## TG 54:0

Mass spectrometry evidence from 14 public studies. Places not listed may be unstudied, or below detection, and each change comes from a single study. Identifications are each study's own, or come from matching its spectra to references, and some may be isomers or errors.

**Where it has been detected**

* blood plasma (Homo sapiens) | 3 studies
* whole body (Anopheles coluzzii with Plasmodium falciparum) | 1 study
* skeletal muscle (Homo sapiens) | 1 study
* heart left ventricle (Homo sapiens) | 1 study
* breast milk (Homo sapiens) | 1 study
* esophageal squamous cell carcinoma cells (Homo sapiens) | 1 study
* monocyte-derived macrophages (Homo sapiens with Mycobacterium tuberculosis) | 1 study
* heart (Mus musculus) | 1 study
* brown adipose tissue (Mus musculus) | 1 study
* cultured cells (Saccharomyces cerevisiae) | 1 study
* leaf (Solanum lycopersicum) | 1 study
* fruit pericarp (Solanum lycopersicum) | 1 study
* ocean water column (microbial community) | 1 study